**PI 16:0_20:3**

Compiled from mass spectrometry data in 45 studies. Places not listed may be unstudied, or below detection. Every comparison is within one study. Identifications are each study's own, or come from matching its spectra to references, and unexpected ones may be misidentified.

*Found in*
- liver (Mus musculus) | 5 studies
- blood serum (Homo sapiens) | 3 studies
- blood plasma (Homo sapiens) | 3 studies
- hindgut (Cyprinus carpio) | 1 study
- hindgut (Cyprinus carpio with Aeromonas hydrophila) | 1 study
- blood (Homo sapiens) | 1 study
- MDA-MB-231 cells (Homo sapiens) | 1 study
- colorectal tumor (Homo sapiens) | 1 study
- breast cancer xenograft (Homo sapiens with Mus musculus) | 1 study
- breast cancer xenograft (Homo sapiens with Mus musculus with Gallus gallus) | 1 study
- LIM1215 cells (Homo sapiens) | 1 study
- HEC-1-B cells (Homo sapiens) | 1 study
- left atrial appendage (Homo sapiens) | 1 study
- kidney (Homo sapiens) | 1 study
- cortical organoids (Homo sapiens) | 1 study
- urine (Homo sapiens) | 1 study
- meningioma (Homo sapiens) | 1 study
- HepG2 cells (Homo sapiens) | 1 study
- cerebral cortex (Homo sapiens) | 1 study
- breast cancer cell lines (Homo sapiens) | 1 study
- embryonic fibroblasts (Mus musculus) | 1 study
- blood plasma (Mus musculus) | 1 study
- EO771 cells (Mus musculus) | 1 study
- cancer-associated adipocytes (Mus musculus) | 1 study
- BV-2 cells (Mus musculus) | 1 study
- skin wound (Mus musculus) | 1 study
- heart (Mus musculus) | 1 study
- skin (Mus musculus) | 1 study
- inguinal white adipose tissue (Mus musculus) | 1 study
- tear fluid (Mus musculus) | 1 study
- colon (Mus musculus) | 1 study
- C2C12 cells (Mus musculus) | 1 study
- blood serum (Mus musculus) | 1 study
- liver tumor (Mus musculus) | 1 study
- brain (Mus musculus) | 1 study
- kidney (Mus musculus) | 1 study
- megakaryocytes (Mus musculus) | 1 study
- cerebral cortex (Mus musculus) | 1 study
- skeletal muscle satellite cells (Ovis aries) | 1 study
- blood serum (Rattus norvegicus) | 1 study
- blood serum (Sus scrofa) | 1 study
- liver (Sus scrofa) | 1 study

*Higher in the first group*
- day 3 vs day 1 of megakaryocyte differentiation — megakaryocytes differentiated in culture with thrombopoietin from bone marrow cells of C57BL/6J mice — quantified only in day 3 (n=3)
- day 7 vs day 1 of megakaryocyte differentiation — megakaryocytes differentiated in culture with thrombopoietin from bone marrow cells of C57BL/6J mice — quantified only in day 7 (n=3)
- day 7 thrombopoietin culture vs freshly isolated day 0 — megakaryocytes from bone marrow of C57BL/6J mice — 3.1x (n=3)

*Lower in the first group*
- chick CAM engraftment vs ex vivo slice culture, day 9 — human primary triple-negative breast cancer patient-derived xenograft tumour tissue — 3.9x (n=3)
- pre-IBD (high-fat diet plus antibiotics) vs healthy control — colon tissue of mice — 1.5x (n=6)
- palmitoleic acid (5 µM, 2 days) vs DMSO — mouse EO771 breast cancer cells — 2.1x (n=3)
- ischemia-reperfusion injury (45 days) vs uninjured, aged mice — kidneys of male C57BL/6J mice — 1.9x (n=3)
- aged (12 months) vs young (8 weeks), both after ischemia-reperfusion injury — kidneys of male C57BL/6J mice — 1.5x (n=3)
- FSG67 vs DMSO vehicle, both 7 days with thrombopoietin — megakaryocytes from bone marrow of C57BL/6J mice — 2.7x (n=3)
- Triacsin C vs DMSO vehicle, both 7 days with thrombopoietin — megakaryocytes from bone marrow of C57BL/6J mice — 3.2x (n=3)